Plasma metabolites of children with severe malaria in Burkina Faso (GC-MS)

Plasma was collected at hospital admission from children with severe febrile illness caused by Plasmodium falciparum malaria in a malaria-endemic rural district of Burkina Faso. Small polar metabolites were measured by gas chromatography–mass spectrometry after chemical derivatisation, which suits sugars, organic acids, amino acids and free fatty acids. Some children had received antimalarial drugs before admission.

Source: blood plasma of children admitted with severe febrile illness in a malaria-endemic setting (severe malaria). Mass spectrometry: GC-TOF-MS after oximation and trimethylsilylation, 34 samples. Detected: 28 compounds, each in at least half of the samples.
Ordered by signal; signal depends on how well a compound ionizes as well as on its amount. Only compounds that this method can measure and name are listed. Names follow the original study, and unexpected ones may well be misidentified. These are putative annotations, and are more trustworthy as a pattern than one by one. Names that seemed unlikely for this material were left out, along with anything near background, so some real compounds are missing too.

| rank | compound |
| --- | --- |
| 1 | Phosphate |
| 2 | Threonine |
| 3 | Glucose |
| 4 | Palmitic acid |
| 5 | Leucine |
| 6 | Stearic acid |
| 7 | Glycerol |
| 8 | Cholesterol |
| 9 | Urea |
| 10 | Citric acid |
| 11 | Oleic acid |
| 12 | Linoleic acid |
| 13 | Pyroglutamic acid |
| 14 | 2-Hydroxybutyric acid |
| 15 | myo-Inositol |
| 16 | Tyrosine |
| 17 | Phenylalanine |
| 18 | Glucuronic acid |
| 19 | Cysteine |
| 20 | Glutamine |
| 21 | Serine |
| 22 | Tryptophan |
| 23 | Lysine |
| 24 | Hydroxyproline |
| 25 | 2-Hydroxy-3-methylbutyric acid |
| 26 | Quinine |
| 27 | Pseudouridine |
| 28 | 4-Hydroxyphenyllactic acid |

The list is led by major plasma constituents: inorganic phosphate, glucose, urea, cholesterol, free palmitic, stearic and oleic acids, and amino acids. Quinine, a standard antimalarial, is detected, consistent with treatment of these children.